**Intracellular polar metabolites of Staphylococcus aureus strain BPH2900 in RPMI 1640 (HILIC LC-MS, negative mode)**

S. aureus BPH2900 was isolated from blood culture. For this profile it was grown overnight in rich broth and then shifted into RPMI 1640 medium for 2 h, the control condition against which serum exposure is compared. Cold-quenched, PBS-washed cells were extracted in methanol–water and analysed by HILIC–Q-TOF mass spectrometry in negative mode.

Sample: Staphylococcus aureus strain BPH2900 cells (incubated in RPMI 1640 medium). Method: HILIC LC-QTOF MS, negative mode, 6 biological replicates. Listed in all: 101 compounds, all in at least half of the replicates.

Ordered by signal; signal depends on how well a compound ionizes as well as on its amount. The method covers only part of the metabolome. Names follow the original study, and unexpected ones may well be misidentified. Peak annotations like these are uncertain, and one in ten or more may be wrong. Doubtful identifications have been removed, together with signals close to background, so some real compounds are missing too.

Glutamic acid
Aspartic acid
GABA
Alanine
N-Acetylglutamine
Proline
Adenine
N-Acetyllysine
Glycolic acid
Glucosamine
Pyroglutamic acid
Acetylglycine
N-Acetylglutamic acid
Glutamine
Betaine
Citrulline
Palmitic acid
Ornithine
Phosphate
Succinic acid
Gluconic acid
2-Aminobutyric acid
5-Aminolevulinic acid
Phenylalanine
NADH
Methionine
dUMP
Asparagine
Heptadecanoic acid
Malic acid
Threonic acid
Fructose
Glycine
Orotic acid
Guanine
ADP
Coenzyme A
Histidine
Mannitol
Acetoacetic acid
Valine
Fumaric acid
Threonine
N-Acetylornithine
Citric acid
Oxalic acid
Leucine
Tyrosine
Taurine
Myristic acid
Isoleucine
UMP
Ureidopropionic acid
ATP
FAD
Glyceric acid
Acetyl-CoA
Ala-Gly
Thiamine
2-Oxoglutaric acid
3-Phosphoglyceric acid
Gluconolactone
Thiamine pyrophosphate
Ribose
dAMP
Caprylic acid
Malonic acid
GMP
N-Acetylmethionine
Lauric acid
Serine
Uridine
Arabinose
Thymine
UDP
Lysine
Capric acid
Cystathionine
Xanthine
Caproic acid
Methionine sulfoxide
Deoxyuridine
Glucose
Glycerol
NADPH
CMP
Guanosine
Valeric acid
Cytidine
Glycerol 3-phosphate
UDP-N-acetylglucosamine
GDP
dGMP
Phosphoenolpyruvic acid
Ribitol
dCMP
Tryptophan
1,5-Anhydroglucitol
Deoxycytidine
2'-Deoxyinosine 5'-monophosphate
Arginine

Glutamic acid, aspartic acid, GABA and alanine give the strongest signals, followed by N-acetylglutamine and proline.